**Serum metabolites of untreated control mice on a standard diet**

Serum was taken from control mice that received neither antibiotics nor omega-3 fatty acid supplements. These mice were the untreated reference group in a study of how dietary DHA and EPA interact with the gut microbiota. The compounds measured include host metabolites, lipid mediators derived from polyunsaturated fatty acids, and molecules that the host makes from products of gut bacteria.

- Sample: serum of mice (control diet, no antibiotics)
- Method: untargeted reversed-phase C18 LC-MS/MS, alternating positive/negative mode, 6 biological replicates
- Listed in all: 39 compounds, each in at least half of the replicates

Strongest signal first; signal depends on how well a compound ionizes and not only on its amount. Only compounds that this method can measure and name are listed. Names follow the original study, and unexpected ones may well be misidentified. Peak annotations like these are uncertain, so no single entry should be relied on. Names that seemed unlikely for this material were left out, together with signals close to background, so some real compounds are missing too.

Lactic acid; 12-HETE; Docosahexaenoic acid; Betaine; 14-HDHA; CAR 2:0; Indoxyl sulfate; 12-HEPE; Inosine; Carnitine; Citric acid; 9-HODE; Pyruvic acid; Glutamine; 2-Hydroxy-3-methylbutyric acid; Taurocholic acid; Phosphate; Phenylacetylglycine; CAR 3:0.
13-HODE; Hippuric acid; Allantoin; Serotonin; Spermidine; CAR 6:0; Hexanoylglycine; Nicotinamide; Sebacic acid; Docosapentaenoic acid; Indole-3-carboxaldehyde; Sphingosine; Glutaric acid; Kynurenine; Corticosterone; 19,20-DiHDPA; 3-Hydroxyoctanoic acid; Cholesterol; Hyodeoxycholic acid.
3-Hydroxydecanoic acid.

Lactic acid is by far the strongest signal. Hydroxylated fatty acid mediators are detected, including 12-HETE from arachidonic acid, 12-HEPE from EPA and 14-HDHA from DHA. Indoxyl sulfate, hippuric acid and phenylacetylglycine are formed by the host from compounds that gut bacteria produce.